Polar metabolites across a day-night cycle in a Yellowstone hot spring microbial mat

Cores of the top 5 mm of a phototrophic microbial mat in Mushroom Spring, Yellowstone, were sampled at fourteen times between early afternoon and late morning the next day, spanning light and dark periods. In this mat, Synechococcus cyanobacteria fix CO2 by oxygenic photosynthesis in the light, while Roseiflexus and other Chloroflexi use light, organic carbon and storage polymers. At night the mat becomes anoxic and fermentation takes over. Polar metabolites were measured by untargeted GC-MS after silylation.

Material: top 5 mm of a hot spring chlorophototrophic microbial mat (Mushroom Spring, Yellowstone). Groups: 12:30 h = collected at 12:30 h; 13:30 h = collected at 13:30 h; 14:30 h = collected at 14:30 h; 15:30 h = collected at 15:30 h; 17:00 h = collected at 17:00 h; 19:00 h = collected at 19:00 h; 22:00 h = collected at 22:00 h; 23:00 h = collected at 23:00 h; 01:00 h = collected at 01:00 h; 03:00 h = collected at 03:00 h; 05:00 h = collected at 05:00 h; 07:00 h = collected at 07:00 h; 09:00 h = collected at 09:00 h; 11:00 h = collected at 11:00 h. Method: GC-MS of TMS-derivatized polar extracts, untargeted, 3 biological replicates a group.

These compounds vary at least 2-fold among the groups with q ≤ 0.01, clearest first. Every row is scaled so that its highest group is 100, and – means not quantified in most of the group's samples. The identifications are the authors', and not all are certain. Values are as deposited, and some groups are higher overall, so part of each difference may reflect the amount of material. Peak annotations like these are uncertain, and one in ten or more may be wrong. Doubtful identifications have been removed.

metabolite,12:30 h,13:30 h,14:30 h,15:30 h,17:00 h,19:00 h,22:00 h,23:00 h,01:00 h,03:00 h,05:00 h,07:00 h,09:00 h,11:00 h
3-Hydroxyvaleric acid,2,1,5,3,3,2,4,21,31,13,51,22,100,12
Hypoxanthine,4,8,23,15,18,19,13,16,17,20,20,51,52,100
Ribose,12,18,38,33,33,28,31,37,37,47,47,63,85,100
Uracil,14,19,35,38,30,32,35,39,39,45,50,57,71,100
Maltose,15,34,34,19,27,50,55,37,50,39,33,72,59,100
Glucopyranose,16,23,30,22,21,47,53,40,53,51,57,67,64,100
Glucose 6-phosphate,15,25,40,41,32,55,66,68,38,64,77,71,58,100
3-Hydroxybutyric acid,16,14,12,17,23,7,14,28,32,23,47,29,100,25
Inosine,16,30,45,35,42,44,27,29,27,29,27,62,51,100
Citric acid,100,91,78,95,48,33,42,27,21,31,28,40,27,36
Phenylalanine,27,42,59,37,36,37,37,36,37,39,49,84,78,100
Glycolic acid,100,42,61,72,43,18,28,24,21,22,29,21,28,38
Nicotinic acid,24,32,42,54,37,43,53,35,41,46,51,80,86,100
Threonine,35,40,65,39,41,37,35,37,30,31,42,68,80,100
Glutamine,61,52,72,49,58,43,29,33,26,28,34,54,64,100
Ornithine,20,20,47,21,40,33,54,55,36,61,81,100,76,13
Adenine,35,31,58,56,62,38,70,82,60,93,100,69,100,83
Glycerol 3-phosphate,30,36,52,53,100,39,60,34,15,44,28,40,33,23
"2,4-Dihydroxypteridine",29,38,45,56,48,45,55,65,36,66,63,73,94,100
Malic acid,25,50,67,79,30,20,50,42,30,44,40,55,34,100
2-Methylcitric acid,28,59,59,28,25,39,39,46,35,64,47,89,64,100
Serine,27,33,61,38,38,34,50,40,25,48,63,100,72,68
Valine,25,39,63,34,35,40,30,23,30,28,36,73,71,100
Sucrose,34,21,53,18,20,69,100,42,21,27,28,32,34,18
Fructose,61,36,97,40,22,98,100,44,27,39,34,39,36,39
2-Oxoglutaric acid,76,76,92,100,52,37,52,42,32,51,41,35,39,82
Succinic acid,34,41,76,51,55,49,61,55,37,62,65,62,37,100
3-Phosphoglyceric acid,43,61,87,81,87,78,89,58,33,81,51,61,64,100
Lactic acid,32,37,100,70,74,46,66,41,28,42,43,35,32,34
Asparagine,52,51,98,65,54,38,58,61,52,52,32,36,58,100
Urea,24,41,100,63,61,49,76,41,24,43,64,73,55,23
Adenosine,75,85,86,84,91,62,100,78,45,82,80,55,54,54
Xylose,84,71,82,85,100,67,81,78,46,75,83,80,79,80
Trehalose,65,48,75,62,100,76,72,73,79,64,67,62,67,75

Glycolic acid, a product of photorespiration, and citric acid are highest at 12:30 h. Lactic acid is highest at 14:30 h. The free hydroxyacids 3-hydroxybutyric and 3-hydroxyvaleric acid, the monomers of polyhydroxyalkanoate storage polymers, peak at 09:00 h. Ribose and many nucleobases, nucleosides and amino acids (uracil, hypoxanthine, inosine, phenylalanine, threonine, valine) are highest at 11:00 h. Because the cores mix the surface layer with the deeper undermat, each pattern may combine the activity of several taxa at different depths.